# Metabolite differences between M-CSF- and GM-CSF-differentiated mouse bone marrow macrophages (positive-ion HILIC LC-MS)

Bone marrow cells from male C57BL/6J mice were grown for seven days in the same medium with either M-CSF or GM-CSF. These two growth factors produce macrophages commonly used as M2-like and M1-like models, respectively. The study found the reverse of the usual M1/M2 metabolic picture: GM-CSF cells showed more arginase activity and oxidative metabolism, while M-CSF cells favoured glycolysis and nitric oxide production. Methanol extracts of washed cell pellets were profiled by untargeted positive-ion HILIC mass spectrometry. M-CSF cells are compared against GM-CSF cells.

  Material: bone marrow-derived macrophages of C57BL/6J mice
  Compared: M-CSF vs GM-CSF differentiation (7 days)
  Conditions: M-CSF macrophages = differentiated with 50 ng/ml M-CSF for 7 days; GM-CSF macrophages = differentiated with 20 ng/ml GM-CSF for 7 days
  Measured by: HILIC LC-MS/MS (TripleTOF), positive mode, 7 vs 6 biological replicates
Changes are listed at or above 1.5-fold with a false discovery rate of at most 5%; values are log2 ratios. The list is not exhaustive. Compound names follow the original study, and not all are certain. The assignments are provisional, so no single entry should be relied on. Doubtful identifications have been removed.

Of 130 compounds compared, 3 were higher and 3 lower in “M-CSF macrophages” than in “GM-CSF macrophages”.

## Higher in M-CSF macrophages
Molecule	Log2 fold change
Pyridoxine	+5.5
2-Methylbutyrylcarnitine	+3.3
Phosphoethanolamine	+1.7

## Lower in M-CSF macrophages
Metabolite	Log2 fold change
Urea	-5.4
Phosphocreatine	-3.5
Dimethylglycine	-2.0

Urea is much lower in M-CSF macrophages. Urea is produced when arginase splits arginine into ornithine, so this fits with arginine being routed toward arginase in GM-CSF cells. Phosphocreatine and dimethylglycine are also lower in M-CSF cells, while pyridoxine is far higher. Pyridoxine is a culture-medium vitamin, so its difference may partly reflect uptake or leftover medium.